**Metabolites in human red blood cells after 34 h versus 10 h of fasting**

Healthy young volunteers went without calories, drinking only calorie-free drinks such as water, tea or coffee, and gave blood each morning at 10, 34 and 58 h of the fast. Red blood cells were separated from plasma by gentle centrifugation and quenched at once in cold methanol, then analysed by untargeted HILIC LC-MS. Prolonged fasting shifts the body towards burning stored fat, which raises circulating acylcarnitines, the carriers that move fatty acids into mitochondria.

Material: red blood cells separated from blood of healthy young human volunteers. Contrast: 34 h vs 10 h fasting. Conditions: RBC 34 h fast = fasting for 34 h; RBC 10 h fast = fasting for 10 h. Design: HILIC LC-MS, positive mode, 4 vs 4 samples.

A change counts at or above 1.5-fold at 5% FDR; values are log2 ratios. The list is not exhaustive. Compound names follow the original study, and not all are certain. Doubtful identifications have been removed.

Of 36 compounds tested, 3 were higher and none lower in “RBC 34 h fast” than in “RBC 10 h fast”.

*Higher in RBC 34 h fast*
- CAR 8:0: +2.3, 4/4 agree
- CAR 12:0: +1.7, 4/4 agree
- Adenosine: +1.2, 4/4 agree

Octanoyl- and dodecanoylcarnitine, medium-chain acylcarnitines from fatty-acid oxidation, rose most, in line with greater reliance on stored lipid. Red blood cells lack mitochondria, so these acylcarnitines most likely come from other tissues through the blood, and a cell pellet from gentle centrifugation may also hold some residual plasma. Adenosine also rose.